TG 16:0_35:1

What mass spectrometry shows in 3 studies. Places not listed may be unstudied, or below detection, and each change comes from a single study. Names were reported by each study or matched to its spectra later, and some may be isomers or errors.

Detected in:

• blood serum (Homo sapiens)	1 study
• blood plasma (Homo sapiens)	1 study
• EO771 cells (Mus musculus)	1 study

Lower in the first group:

• mouse EO771 breast cancer cells | palmitoleic acid (5 µM, 2 days) vs DMSO | 2-fold (n=3)